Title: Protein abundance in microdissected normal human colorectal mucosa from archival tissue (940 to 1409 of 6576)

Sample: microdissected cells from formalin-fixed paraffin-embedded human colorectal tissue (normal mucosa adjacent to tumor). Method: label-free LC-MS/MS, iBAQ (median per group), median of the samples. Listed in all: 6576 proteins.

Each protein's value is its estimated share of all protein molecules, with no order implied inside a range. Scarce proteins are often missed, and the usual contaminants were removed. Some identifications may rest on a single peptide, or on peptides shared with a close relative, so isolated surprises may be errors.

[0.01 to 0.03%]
AARS1 [P49588]
ABHD10 [Q9NUJ1]
ACAA1 [P09110]
ACADSB [P45954]
ACAT2 [Q9BWD1]
ACLY [P53396]
ACOT1 [Q86TX2]
ACSF2 [Q96CM8]
ACSS2 [Q9NR19]
ADD3 [Q9UEY8]
AGMAT [Q9BSE5]
AHCYL2 [Q96HN2]
AIMP1 [Q12904]
AK4 [P27144]
AKR1B10 [O60218]
AKR7A3 [O95154]
ALDH18A1 [P54886]
ALDH3A2 [P51648]
ALDH5A1 [P51649]
ANG [P03950]
AOC1 [P19801]
AOC3 [Q16853]
AP1B1 [Q10567]
AP2M1 [Q96CW1]
APCS [P02743]
API5 [Q9BZZ5]
APOBR [Q0VD83]
ARL6IP1 [Q15041]
ARL8B [Q9NVJ2]
ASAH1 [Q13510]
ATP1B3 [P54709]
ATP2A3 [Q93084]
ATP6V1A [P38606]
BAX [Q07812]
BDH2 [Q9BUT1]
BRK1 [Q8WUW1]
BROX [Q5VW32]
BSG [P35613]
C11orf54 [Q9H0W9]
C3 [P01024]
CALD1 [Q05682]
CALML4 [Q96GE6]
CALU [O43852]
CAMK2D [Q13557]
CAND1 [Q86VP6]
CAPRIN1 [Q14444]
CAPZA2 [P47755]
CARHSP1 [Q9Y2V2]
CASP1 [P29466]
CAST [ENSG00000153113]
CAV1 [Q03135]
CBX5 [P45973]
CDIPT [O14735]
CDV3 [Q9UKY7]
CHDH [Q8NE62]
CHMP1A [Q9HD42]
CHMP1B [Q7LBR1]
CHMP2A [O43633]
CLINT1 [Q14677]
CMC2 [Q9NRP2]
COX7B [P24311]
CRK [P46108]
CTBP2 [P56545]
CTNNB1 [P35222]
CZIB [Q9NWV4]
DBNL [Q9UJU6]
DCTPP1 [Q9H773]
DDB1 [Q16531]
DDX3X [O00571]
DENR [O43583]
DNAJB1 [P25685]
DNM2 [P50570]
DNPEP [Q9ULA0]
DPP3 [Q9NY33]
DUSP3 [P51452]
DYNC1I2 [Q13409]
DYNC1LI2 [O43237]
ECHDC1 [Q9NTX5]
EHD4 [Q9H223]
EIF3A [Q14152]
EIF3D [O15371]
EIF3F [O00303]
EIF4E [P06730]
EMD [P50402]
EMILIN1 [Q9Y6C2]
EML4 [Q9HC35]
ENTPD5 [O75356]
EPRS1 [P07814]
ERG28 [Q9UKR5]
ERO1A [Q96HE7]
F13A1 [P00488]
FABP4 [P15090]
FAM107B [Q9H098]
FARSA [Q9Y285]
FHL1 [Q13642]
FLNA [P21333]
G6PD [P11413]
GARS1 [P41250]
GDI1 [P31150]
GGH [Q92820]
GHITM [Q9H3K2]
GLRX3 [O76003]
GNA13 [Q14344]
GNG7 [O60262]
GNPNAT1 [Q96EK6]
GPD2 [P43304]
GRHPR [Q9UBQ7]
GSPT1 [P15170]
GUSB [P08236]
H2AC21 [Q8IUE6]
HCLS1 [P14317]
HDHD3 [Q9BSH5]
HEBP1 [Q9NRV9]
HIBADH [P31937]
HIGD1A [Q9Y241]
HNMT [P50135]
HNRNPDL [O14979]
HNRNPH2 [P55795]
IARS2 [Q9NSE4]
IDH3B [O43837]
IGFBP2 [P18065]
ILK [Q13418]
IMPA1 [P29218]
IMPDH2 [P12268]
IQGAP2 [Q13576]
KPNB1 [Q14974]
LAMTOR2 [Q9Y2Q5]
LGALS2 [P05162]
LIMA1 [Q9UHB6]
LSM4 [Q9Y4Z0]
MACROH2A2 [Q9P0M6]
MAP4 [P27816]
MAT2B [Q9NZL9]
MCU [Q8NE86]
MMUT [P22033]
MOB1A [Q9H8S9]
MPST [P25325]
MRPL11 [Q9Y3B7]
MRPL14 [Q6P1L8]
MRPL19 [P49406]
MRPL39 [Q9NYK5]
MRPL47 [Q9HD33]
MRPL50 [Q8N5N7]
MRPL53 [Q96EL3]
MRPL54 [Q6P161]
MRPS14 [O60783]
MRPS7 [Q9Y2R9]
MT-ATP6 [P00846]
MT-ND4 [P03905]
MTDH [Q86UE4]
MYO1C [O00159]
NAGK [Q9UJ70]
NDUFAB1 [O14561]
NDUFAF2 [Q8N183]
NDUFB1 [O75438]
NDUFB11 [Q9NX14]
NDUFS7 [O75251]
NIT2 [Q9NQR4]
NME3 [Q13232]
NUCB1 [Q02818]
NUCB2 [P80303]
OCIAD1 [Q9NX40]
OCIAD2 [Q56VL3]
OLA1 [Q9NTK5]
OXCT1 [P55809]
PADI2 [Q9Y2J8]
PAFAH1B1 [P43034]
PAK2 [Q13177]
PARP1 [P09874]
PCCA [P05165]
PCNP [Q8WW12]
PCYOX1 [Q9UHG3]
PDHX [O00330]
PDXK [O00764]
PEA15 [Q15121]
PFDN1 [O60925]
PFDN2 [Q9UHV9]
PGAM5 [Q96HS1]
PGM2 [Q96G03]
PGRMC2 [O15173]
PMPCA [Q10713]
PMPCB [O75439]
POLR2L [P62875]
PPIH [O43447]
PPP2CB [P62714]
PPP2R2A [P63151]
PPP3R1 [P63098]
PRKACB [P22694]
PRKAG1 [P54619]
PRPF19 [Q9UMS4]
PRRC1 [Q96M27]
PRXL2A [Q9BRX8]
PSMB10 [P40306]
PSMC3 [P17980]
PSMD12 [O00232]
PSMD3 [O43242]
PSMD7 [P51665]
PSMD9 [O00233]
PSME3 [P61289]
PYCARD [Q9ULZ3]
QDPR [P09417]
RABAC1 [Q9UI14]
RHOG [P84095]
RNASET2 [O00584]
RSU1 [Q15404]
SAE1 [Q9UBE0]
SAMHD1 [Q9Y3Z3]
SAMM50 [Q9Y512]
SAP18 [O00422]
SCARB2 [Q14108]
SEC11A [P67812]
SEC23B [Q15437]
SEC31A [O94979]
SEC61G [P60059]
SERPINC1 [P01008]
SH3GL1 [Q99961]
SH3GLB1 [Q9Y371]
SIAE [Q9HAT2]
SLC25A13 [Q9UJS0]
SLC25A4 [P12235]
SMS [P52788]
SNAP23 [O00161]
SNRNP70 [P08621]
SNRPA1 [P09661]
SNRPB2 [P08579]
SNRPC [P09234]
SNX6 [Q9UNH7]
SORD [Q00796]
SPCS2 [Q15005]
SPINK1 [P00995]
SPRYD4 [Q8WW59]
SPTBN1 [Q01082]
SRPRB [Q9Y5M8]
SRSF3 [P84103]
SRSF6 [Q13247]
SRSF7 [Q16629]
SSR1 [P43307]
SSR3 [Q9UNL2]
STX7 [O15400]
SUMF2 [Q8NBJ7]
SYAP1 [Q96A49]
TARS1 [P26639]
TAX1BP3 [O14907]
TCEA1 [P23193]
TGM2 [P21980]
THUMPD1 [Q9NXG2]
THYN1 [Q9P016]
TIMM10 [P62072]
TIMM44 [O43615]
TIMM8A [O60220]
TMBIM6 [P55061]
TMED4 [Q7Z7H5]
TMEM258 [P61165]
TMOD3 [Q9NYL9]
TOMM70 [O94826]
TP53I11 [O14683]
TPP1 [O14773]
TPPP3 [Q9BW30]
TRIM28 [Q13263]
TRIR [Q9BQ61]
TTC38 [Q5R3I4]
TXNL1 [O43396]
TYMP [P19971]
UBE2M [P61081]
UCHL3 [P15374]
UFL1 [O94874]
USP5 [P45974]
VIP [P01282]
VMA22 [Q96NT0]
VPS26A [O75436]
VPS35 [Q96QK1]
VPS4B [O75351]
XPNPEP1 [Q9NQW7]
YKT6 [O15498]
ZMPSTE24 [O75844]

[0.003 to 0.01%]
AAMDC [Q9H7C9]
ABCE1 [P61221]
ACBD3 [Q9H3P7]
ACSS1 [Q9NUB1]
ACTN1 [P12814]
ACY1 [Q03154]
ADD1 [P35611]
AHNAK [Q09666]
AHSA1 [O95433]
AHSG [P02765]
ALG5 [Q9Y673]
AP1M2 [Q9Y6Q5]
ATP12A [P54707]
ATP6V0D1 [P61421]
ATP6V1F [Q16864]
ATP8B1 [O43520]
BCAT2 [O15382]
BCKDHA [P12694]
BCKDHB [P21953]
BCL2L15 [Q5TBC7]
BLVRA [P53004]
BRI3BP [Q8WY22]
BZW2 [Q9Y6E2]
CAB39 [Q9Y376]
CANT1 [Q8WVQ1]
CASP7 [P55210]
CAVIN1 [Q6NZI2]
CCAR2 [Q8N163]
CCDC158 [Q5M9N0]
CCT6B [Q92526]
CDK5RAP3 [Q96JB5]
CHMP2B [Q9UQN3]
CHMP5 [Q9NZZ3]
CISD2 [Q8N5K1]
CMTM4 [Q8IZR5]
CNP [P09543]
COL1A1 [P02452]
COL1A2 [P08123]
COPB1 [P53618]
CP [P00450]
CPPED1 [Q9BRF8]
CREB1 [P16220]
CRIP2 [P52943]
CRYM [Q14894]
CSE1L [P55060]
CTNND1 [O60716]
CYB5R1 [Q9UHQ9]
CYBC1 [Q9BQA9]
DARS2 [Q6PI48]
DCTN3 [O75935]
DCTN5 [Q9BTE1]
DDX6 [P26196]
DEK [P35659]
DHX15 [O43143]
DNAJA2 [O60884]
DNAJC11 [Q9NVH1]
DNAJC9 [Q8WXX5]
DRG1 [Q9Y295]
DYNC1H1 [Q14204]
ECI2 [O75521]
EIF4G1 [Q04637]
ELOC [Q15369]
EPHX2 [P34913]
ETFDH [Q16134]
FAM114A1 [Q8IWE2]
FAM136A [Q96C01]
FASN [P49327]
FBLN5 [Q9UBX5]
FBN1 [P35555]
FERMT3 [Q86UX7]
FN3K [Q9H479]
GFM1 [Q96RP9]
GLG1 [Q92896]
GMFG [O60234]
GMPPA [Q96IJ6]
GNG2 [P59768]
GNPDA1 [P46926]
GORASP2 [Q9H8Y8]
GSTZ1 [O43708]
H2AX [P16104]
HK2 [P52789]
HNRNPUL1 [Q9BUJ2]
HSPB6 [O14558]
ILF2 [Q12905]
ITGA6 [P23229]
JPT2 [Q9H910]
KATNA1 [O75449]
KIF5B [P33176]
KLC4 [Q9NSK0]
LAMTOR1 [Q6IAA8]
LLGL2 [Q6P1M3]
LNPK [Q9C0E8]
LONP1 [P36776]
LRRFIP1 [Q32MZ4]
MACROD1 [Q9BQ69]
MAPK13 [O15264]
MBNL1 [Q9NR56]
MECP2 [P51608]
MIEN1 [Q9BRT3]
MPC2 [O95563]
MRPL1 [Q9BYD6]
MRPL17 [Q9NRX2]
MRPL20 [Q9BYC9]
MRPL24 [Q96A35]
MRPL37 [Q9BZE1]
MRPL40 [Q9NQ50]
MRPL44 [Q9H9J2]
MRPS22 [P82650]
MRPS23 [Q9Y3D9]
MRPS28 [Q9Y2Q9]
MRPS9 [P82933]
MYH14 [Q7Z406]
MYO1A [Q9UBC5]
NAA50 [Q9GZZ1]
NAXE [Q8NCW5]
NDUFA11 [Q86Y39]
NDUFB8 [O95169]
NENF [Q9UMX5]
NHERF1 [O14745]
NIT1 [Q86X76]
NUDC [Q9Y266]
NUDCD2 [Q8WVJ2]
NUDT21 [O43809]
OAT [P04181]
OSTF1 [Q92882]
PAK1 [Q13153]
PAXX [Q9BUH6]
PBDC1 [Q9BVG4]
PCTP [Q9UKL6]
PEF1 [Q9UBV8]
PEPD [P12955]
PFDN5 [Q99471]
PFN2 [P35080]
PGM3 [O95394]
PHGDH [O43175]
PITPNB [P48739]
PKP2 [Q99959]
PMVK [Q15126]
POLR2H [P52434]
PPIL3 [Q9H2H8]
PPP3CA [Q08209]
PRKAA1 [Q13131]
PRKDC [P78527]
PRR15 [Q8IV56]
PSMC1 [P62191]
PSMD1 [Q99460]
PSMD14 [O00487]
PSMD4 [P55036]
PTER [Q96BW5]
PTP4A1 [Q93096]
PYGL [P06737]
PYM1 [Q9BRP8]
QARS1 [P47897]
RAB32 [Q13637]
RBBP4 [Q09028]
RBM47 [A0AV96]
RCC1 [P18754]
RIDA [P52758]
RO60 [P10155]
RPS29 [P62273]
SCGN [O76038]
SEC24C [P53992]
SELENOH [Q8IZQ5]
SERPINH1 [P50454]
SGTA [O43765]
SH3KBP1 [Q96B97]
SKIC8 [Q9GZS3]
SLC25A10 [Q9UBX3]
SMIM22 [K7EJ46]
SNX5 [Q9Y5X3]
SPINT1 [O43278]
SRC [P12931]
SRP54 [P61011]
SRP68 [Q9UHB9]
SRP72 [O76094]
STMN2 [Q93045]
STX12 [Q86Y82]
TBCB [Q99426]
TBL2 [Q9Y4P3]
TGFBI [Q15582]
TLN1 [Q9Y490]
TMED1 [Q13445]
TMPO [ENSG00000120802]
TOLLIP [Q9H0E2]
TRIM25 [Q14258]
TSFM [P43897]
TSN [Q15631]
TXN2 [Q99757]
U2AF2 [P26368]
UBE2K [P61086]
UCHL5 [Q9Y5K5]
UGGT1 [Q9NYU2]
UQCC2 [Q9BRT2]
USO1 [O60763]
YARS1 [P54577]